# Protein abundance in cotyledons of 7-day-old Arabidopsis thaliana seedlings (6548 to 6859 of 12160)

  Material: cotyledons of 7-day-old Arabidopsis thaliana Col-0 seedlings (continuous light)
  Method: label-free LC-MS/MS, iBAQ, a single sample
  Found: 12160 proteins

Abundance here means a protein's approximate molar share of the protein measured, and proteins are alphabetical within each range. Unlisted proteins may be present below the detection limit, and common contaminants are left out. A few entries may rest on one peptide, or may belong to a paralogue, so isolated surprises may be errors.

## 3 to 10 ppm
  ABCC4 – ABC transporter C family member 4
  ADF6 – Actin-depolymerizing factor 6
  AGD3 – ADP-ribosylation factor GTPase-activating protein AGD3
  AGD4 – ADP-ribosylation factor GTPase-activating protein AGD4
  ALG9 – Alpha-1,2-mannosyltransferase ALG9
  AOX1A – Ubiquinol oxidase 1a, mitochondrial
  APR1 – 5'-adenylylsulfate reductase 1, chloroplastic
  APT5 – Adenine phosphoribosyltransferase 5
  ARI5 – Probable E3 ubiquitin-protein ligase ARI5
  ARID4 – AT-rich interactive domain-containing protein 4
  ARID5 – AT-rich interactive domain-containing protein 5
  ARS1 – Protein ABA AND ROS SENSITIVE 1
  At1g01930 – Uncharacterized protein At1g01930
  At1g02270 – Uncharacterized calcium-binding protein At1g02270
  At1g06060 – LisH and RanBPM domains containing protein
  At1g06720 – P-loop containing nucleoside triphosphate hydrolases superfamily protein
  AT1G10300
  At1g11440 – At1g11440
  AT1G13340
  At1g14300 – Protein HGH1 homolog
  At1g17350 – Probable complex I intermediate-associated protein 30
  At1g19980 – Cytomatrix protein-like protein
  At1g24267 – BZIP transcription factor, putative (DUF1664)
  At1g24570 – Transmembrane protein, putative (DUF707)
  At1g24735 – S-adenosyl-L-methionine-dependent methyltransferases superfamily protein
  At1g31130 – Polyadenylate-binding protein 1-B-binding protein
  At1g32460 – F5D14.24 protein
  AT1G33330
  At1g45110 – Tetrapyrrole methylase domain-containing protein
  At1g49470 – At1g49470
  At1g49730 – Probable receptor-like protein kinase At1g49730
  At1g51990 – O-methyltransferase family protein
  At1g52540 – non-specific serine/threonine protein kinase
  At1g55360 – Uncharacterized protein At1g55360
  At1g57790 – F-box/kelch-repeat protein At1g57790
  At1g58110 – Basic-leucine zipper (BZIP) transcription factor family protein
  At1g61690 – At1g61690
  At1g62630 – Probable disease resistance protein At1g62630
  At1g62850 – Class I peptide chain release factor
  At1g63110 – AT1G63110 protein
  At1g63830 – PLAC8 family protein
  At1g64385 – At1g64385
  At1g65295 – Ubiquitin carboxyl-terminal hydrolase
  At1g65560 – Zinc-binding dehydrogenase family protein
  AT1G67890
  At1g67900 – BTB/POZ domain-containing protein At1g67900
  At1g69980 – At1g69980
  At1g70100 – Neurofilament heavy protein
  At1g72410 – COP1-interacting protein-like protein
  At1g73390 – At1g73390
  At1g75140 – Uncharacterized membrane protein At1g75140
  At1g75170 – Sec14p-like phosphatidylinositol transfer family protein
  At1g76460 – AT1G76460 protein
  At2g03350 – At2g03350
  At2g04570 – GDSL esterase/lipase At2g04570
  At2g04650 – Uncharacterized protein
  At2g04865 – Protein MAIN-LIKE 2
  At2g05250 – Uncharacterized protein At2g05250
  At2g07020 – RING-type E3 ubiquitin transferase
  At2g11000 – Uncharacterized protein At2g11000
  At2g15900 – Sorting nexin-13
  At2g16930 – 50S ribosomal protein L27
  At2g18850 – Uncharacterized protein At2g18850
  At2g20060 – Large ribosomal subunit protein uL4m
  At2g21190 – ER lumen protein retaining receptor family protein
  At2g23120 – Expressed protein
  At2g23370 – Cyclin delta-3
  At2g28450 – Zinc finger CCCH domain-containing protein 24
  At2g31740 – S-adenosyl-L-methionine-dependent methyltransferases superfamily protein
  At2g39170 – (thale cress) hypothetical protein
  At2g39500 – Transmembrane protein
  At2g44710 – RNA-binding (RRM/RBD/RNP motifs) family protein
  At2g44970 – Uncharacterized protein At2g44970
  At2g48090 – Uncharacterized protein
  At3g01930 – Major facilitator superfamily protein
  At3g02220 – Small acidic-like protein
  At3g03060 – AAA+ ATPase domain-containing protein
  At3g04490 – Exportin-4
  At3g04710 – (thale cress) hypothetical protein
  At3g07565 – Myb-like domain-containing protein
  At3g08680 – Probable inactive receptor kinase At3g08680
  At3g09540 – Pectate lyase
  At3g12210 – (thale cress) hypothetical protein
  At3g15770 – Gag1-like clamp domain-containing protein
  At3g16175 – Acyl-coenzyme A thioesterase 13
  At3g17330 – YTH domain-containing family protein
  AT3G17750
  At3g19120 – AT3g19120/MVI11_3
  At3g19740 – P-loop containing nucleoside triphosphate hydrolases superfamily protein
  At3g23900 – RNA recognition motif (RRM)-containing protein
  At3g26960 – Pollen Ole e 1 allergen and extensin family protein
  At3g27390 – Uncharacterized membrane protein At3g27390
  At3g50120 – Uncharacterized protein
  At3g51320 – Pentatricopeptide repeat-containing protein At3g51320
  At3g52220 – (thale cress) hypothetical protein
  At3g53950 – Aldehyde oxidase GLOX
  At3g55180 – Serine aminopeptidase S33 domain-containing protein
  AT3G56750
  AT3G57220
  At3g58530 – F-box protein At3g58530
  At3g58760 – Integrin-linked protein kinase family
  At3g60590 – Cytochrome P450 family protein
  At3g60960 – Pentatricopeptide repeat-containing protein At3g60960, mitochondrial
  At3g61490 – Pectin lyase-like superfamily protein
  AT3G62860
  At4g02405 – S-adenosyl-L-methionine-dependent methyltransferases superfamily protein
  AT4G02850
  At4g03410 – Peroxisomal membrane-like protein
  At4g04790 – Pentatricopeptide repeat-containing protein At4g04790, mitochondrial
  At4g10970 – Ribosome maturation factor
  At4g19390 – Uncharacterized protein family (UPF0114)
  At4g19450 – Major facilitator superfamily protein
  At4g20330 – Transcription initiation factor IIE subunit beta
  At4g22290 – (thale cress) hypothetical protein
  At4g22505 – Bifunctional inhibitor/lipid-transfer protein/seed storage 2S albumin superfamily protein
  At4g24100 – Protein kinase domain-containing protein
  At4g25770 – (thale cress) hypothetical protein
  At4g26130 – AT4g26130/F20B18_240
  At4g26310 – Elongation factor P (EF-P) family protein
  At4g31130 – (thale cress) hypothetical protein
  At4g31930 – Mitochondrial glycoprotein family protein
  At4g35930 – F-box protein At4g35930
  At4g38150 – Pentatricopeptide repeat-containing protein At4g38150
  At4g38760 – Uncharacterized protein AT4g38760
  At5g01210 – AT5g01210/F7J8_190
  At5g03700 – PAN domain-containing protein At5g03700
  At5g05100 – (thale cress) hypothetical protein
  At5g05360 – At5g05360
  At5g08500 – Transmembrane CLPTM1 family protein
  At5g10290 – Probable LRR receptor-like serine/threonine-protein kinase At5g10290
  At5g13770 – Pentatricopeptide repeat-containing protein At5g13770, chloroplastic
  At5g15390 – tRNA/rRNA methyltransferase (SpoU) family protein
  At5g15750 – U3 small nucleolar ribonucleoprotein protein IMP3
  At5g15980 – Small ribosomal subunit protein mS81 (rPPR8)
  At5g17840 – (thale cress) hypothetical protein
  At5g19950 – Tudor domain protein (DUF1767)
  At5g22040 – At5g22040
  At5g22860 – AT5G22860 protein
  At5g23340 – (thale cress) hypothetical protein
  At5g24760 – Alcohol dehydrogenase-like 6
  At5g24810 – ABC1 family protein
  At5g25240 – Stress induced protein
  At5g26760 – Putative RNA polymerase II subunit B1 CTD phosphatase RPAP2 homolog
  At5g27970 – ARM repeat superfamily protein
  At5g41330 – BTB/POZ domain-containing protein At5g41330
  At5g44410 – Berberine bridge enzyme-like 27
  At5g46850 – Phosphatidylinositol-glycan biosynthesis class X-like protein
  AT5G52030
  At5g54540 – Uncharacterized protein
  At5g54855 – AT1g27100/T7N9_16
  At5g58190 – YTH domain-containing family protein
  At5g59460 – Scarecrow-like transcription factor 11 (SCL11)
  At5g59480 – Putative ripening-related protein-like
  AT5G62030
  At5g64830 – Programmed cell death protein 2 C-terminal domain-containing protein
  At5g65205 – AT5g10050/T31P16_40
  At5g67220 – tRNA-dihydrouridine(16/17) synthase [NAD(P)(+)]
  ATEXO70E1
  ATG13A – Autophagy-related protein 13a
  ATG4B – Cysteine protease ATG4b
  ATHB-5 – Homeobox-leucine zipper protein ATHB-5
  ATRX – Protein CHROMATIN REMODELING 20
  B'BETA – Serine/threonine protein phosphatase 2A 57 kDa regulatory subunit B' beta isoform
  BAC1 – Mitochondrial arginine transporter BAC1
  BBR – E3 ubiquitin ligase BIG BROTHER-related
  BGLU10 – Beta-glucosidase 10
  BIO3-BIO1 – Bifunctional dethiobiotin synthetase/7,8-diamino-pelargonic acid aminotransferase, mitochondrial
  BLI – Protein BLISTER
  BRIZ1 – BRAP2 RING ZnF UBP domain-containing protein 1
  BRIZ2 – BRAP2 RING ZnF UBP domain-containing protein 2
  BRM – ATP-dependent helicase BRM
  CALS3 – Callose synthase 3
  CAR11 – Protein C2-DOMAIN ABA-RELATED 11
  CBSCBSPB1 – CBS domain-containing protein CBSCBSPB1
  CBSDUF6 – DUF21 domain-containing protein At4g33700
  CBSPPR1 – Pentatricopeptide repeat-containing protein At5g10690
  CDA6 – Cytidine deaminase 6
  CHX1 – Cation/H(+) antiporter 1
  CKL7 – Casein kinase 1-like protein 7
  CLPB4 – Chaperone protein ClpB4, mitochondrial
  COBL7 – COBRA-like protein 7
  COX11 – Cytochrome c oxidase assembly protein COX11, mitochondrial
  CP1 – Calcium-binding protein CP1
  CRSP – CO(2)-response secreted protease
  CUV – Pre-mRNA-splicing factor ATP-dependent RNA helicase DEAH7
  CXIP4 – CAX-interacting protein 4
  CYP65 – Peptidyl-prolyl cis-trans isomerase CYP65
  DCAF1 – DDB1- and CUL4-associated factor homolog 1
  DER2.2 – Derlin-2.2
  DRP1B – Phragmoplastin DRP1B
  DRP4A – Putative dynamin-related protein 4A
  ECA3 – Calcium-transporting ATPase 3, endoplasmic reticulum-type
  EDA30 – Protein EMBRYO SAC DEVELOPMENT ARREST 30
  EDR2 – Protein ENHANCED DISEASE RESISTANCE 2
  EIN2 – Ethylene-insensitive protein 2
  ELP5 – Elongator complex protein 5
  ENDO5 – Endonuclease 5
  ENY – Zinc finger protein ENHYDROUS
  ERDJ3A – DnaJ protein ERDJ3A
  ETG1 – Mini-chromosome maintenance complex-binding protein
  EXPA9 – Expansin-A9
  FH10 – Formin-like protein 10
  FHA2 – FHA domain-containing protein FHA2
  FTA – Protein farnesyltransferase/geranylgeranyltransferase type-1 subunit alpha
  GATA25 – GATA transcription factor 25
  GGH1 – Gamma-glutamyl hydrolase 1
  GOLS4 – Galactinol synthase 4
  GONST3 – GDP-mannose transporter GONST3
  GOS11 – Golgi SNAP receptor complex member 1-1
  GSTF4 – Glutathione S-transferase F4
  GSTU8 – Glutathione S-transferase U8
  HAL3A – Phosphopantothenoylcysteine decarboxylase
  HCC2 – Protein SCO1 homolog 2, mitochondrial
  HMGB5 – High mobility group B protein 5
  HSCB – Iron-sulfur cluster co-chaperone protein HscB homolog
  HUA1 – Zinc finger CCCH domain-containing protein 37
  ING2 – PHD finger protein ING2
  IQD32 – Protein IQ-DOMAIN 32
  IQM6 – IQ domain-containing protein IQM6
  IYO – Transcriptional elongation regulator MINIYO
  KIN14M – Kinesin-like protein KIN-14M
  LIGB – Extradiol ring-cleavage dioxygenase
  MAG2 – RINT1-like protein MAG2
  MAP65-6 – 65-kDa microtubule-associated protein 6
  MAP70.4 – Microtubule-associated protein 70-4
  MCM5 – DNA replication licensing factor MCM5
  MCM6 – DNA replication licensing factor MCM6
  MEB2 – Membrane protein of ER body 2
  MED18 – Mediator of RNA polymerase II transcription subunit 18
  MES7 – Methylesterase 7
  MLN51 – Protein MLN51 homolog
  MLO2 – MLO-like protein 2
  MOS1 – Protein MODIFIER OF SNC1 1
  MPK2 – Mitogen-activated protein kinase 2
  MTP11 – Metal tolerance protein 11
  MUB1 – Membrane-anchored ubiquitin-fold protein 1
  MYC2 – Transcription factor MYC2
  NAS3 – Nicotianamine synthase 3
  NCED3 – 9-cis-epoxycarotenoid dioxygenase NCED3, chloroplastic
  NEK7 – Serine/threonine-protein kinase Nek7
  NF-YC11
  NPC6 – Non-specific phospholipase C6
  NPF6.1 – Protein NRT1/ PTR FAMILY 6.1
  NUP214 – Nuclear pore complex protein NUP214
  OFUT1 – O-fucosyltransferase 1
  ORRM1 – Organelle RRM domain-containing protein 1, chloroplastic
  PAM71-HL – Protein PAM71-homolog, chloroplastic
  PAP17 – Purple acid phosphatase 17
  PBL16 – Probable serine/threonine-protein kinase PBL16
  PCMP-E6 – Pentatricopeptide repeat-containing protein At4g22760
  PCO5 – Plant cysteine oxidase 5
  PDLP7 – Plasmodesmata-located protein 7
  PER29 – Peroxidase 29
  PES – Pescadillo homolog
  PEX19-1 – Peroxisome biogenesis protein 19-1
  PLC1 – Phosphoinositide phospholipase C 1
  PPA4 – Soluble inorganic pyrophosphatase 4
  PPR336 – Small ribosomal subunit protein mS86 (rPPR1)
  QCT – Glutaminyl-peptide cyclotransferase
  RABG2 – Ras-related protein RABG2
  RBL3 – RHOMBOID-like protein 3
  RFC1 – Replication factor C subunit 1
  RGLG1 – E3 ubiquitin-protein ligase RGLG1
  RH29 – Putative DEAD-box ATP-dependent RNA helicase 29
  RH30 – DEAD-box ATP-dependent RNA helicase 30
  RH51 – DEAD-box ATP-dependent RNA helicase 51
  RNR1 – Ribonucleoside-diphosphate reductase large subunit
  RPS17D – Small ribosomal subunit protein eS17w
  RUS2 – Protein root UVB sensitive 2, chloroplastic
  RZ1B – Glycine-rich RNA-binding protein RZ1B
  S-ACP-DES3 – Stearoyl-[acyl-carrier-protein] 9-desaturase 3, chloroplastic
  SAC4 – Phosphoinositide phosphatase SAC4
  SAC9 – Probable phosphoinositide phosphatase SAC9
  SAP1 – Zinc finger A20 and AN1 domain-containing stress-associated protein 1
  SCAR2 – Protein SCAR2
  SCPL31 – Serine carboxypeptidase-like 31
  SD25 – G-type lectin S-receptor-like serine/threonine-protein kinase SD2-5
  SKIP22 – F-box protein SKIP22
  sks10
  SP1L3 – Protein SPIRAL1-like 3
  SQE3 – Squalene epoxidase 3
  SRFR1 – Suppressor of RPS4-RLD 1
  SRP9 – Signal recognition particle 9 kDa protein
  SSL7 – Protein STRICTOSIDINE SYNTHASE-LIKE 7
  STIPL1 – Septin and tuftelin-interacting protein 1 homolog 1
  STY8 – Serine/threonine-protein kinase STY8
  SUGTL4 – Sugar transporter ERD6-like 1
  SUN2 – SUN domain-containing protein 2
  SWEET17 – Bidirectional sugar transporter SWEET17
  SWI3A – SWI/SNF complex subunit SWI3A
  SYTF
  TBL40 – Protein trichome birefringence-like 40
  TCP7 – Transcription factor TCP7
  TCP8 – Transcription factor TCP8
  TET8 – Tetraspanin-8
  TFIIB1 – Transcription initiation factor IIB-1
  TPR1 – Topless-related protein 1
  TPR16
  TPS6 – Alpha,alpha-trehalose-phosphate synthase [UDP-forming] 6
  UBC18 – Probable ubiquitin-conjugating enzyme E2 18
  UGT79B11 – UDP-glycosyltransferase 79B11
  UPF3 – Regulator of nonsense transcripts UPF3
  VHA-B3 – V-type proton ATPase subunit B3
  VIP4 – Protein LEO1 homolog
  VPS35A – Vacuolar protein sorting-associated protein 35A
  VPS35B – Vacuolar protein sorting-associated protein 35B
  WAT1 – Protein WALLS ARE THIN 1
  WDR12 – Ribosome biogenesis protein WDR12 homolog
  XI-H – Myosin-14
  XRN4 – 5'-3' exoribonuclease 4
  XYN3 – Endo-1,4-beta-xylanase 3
  ZHD9 – Zinc-finger homeodomain protein 9